# Lipids identified in extracellular vesicles from human blood plasma of acute myeloid leukemia patients and healthy donors

Extracellular vesicles are small membrane-bound particles that cells release into body fluids, carrying lipids, proteins and metabolites from their cell of origin. Here, vesicles were isolated from the peripheral blood plasma of people with acute myeloid leukemia at diagnosis and of healthy donors, using size-exclusion chromatography and ultrafiltration. Lipids were extracted with a methanol/methyl tert-butyl ether/chloroform mixture and profiled by reversed-phase LC-MS in both ionization modes.

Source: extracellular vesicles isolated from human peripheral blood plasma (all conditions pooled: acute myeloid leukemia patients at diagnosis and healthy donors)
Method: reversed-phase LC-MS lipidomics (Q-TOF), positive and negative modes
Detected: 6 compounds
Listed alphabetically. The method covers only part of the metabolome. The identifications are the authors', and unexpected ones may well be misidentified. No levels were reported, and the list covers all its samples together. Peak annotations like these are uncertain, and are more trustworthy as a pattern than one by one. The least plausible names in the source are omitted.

Arachidic acid
Behenic acid
Lignoceric acid
Myristic acid
Palmitic acid
Stearic acid

Every entry is a saturated straight-chain free fatty acid, from myristic (14:0) to lignoceric (24:0) acid. Plasma vesicle preparations can carry co-isolated lipoproteins and albumin-bound fatty acids, and palmitic and stearic acid are also common background from lab plastics, so not all free fatty acid signal need come from the vesicle membranes.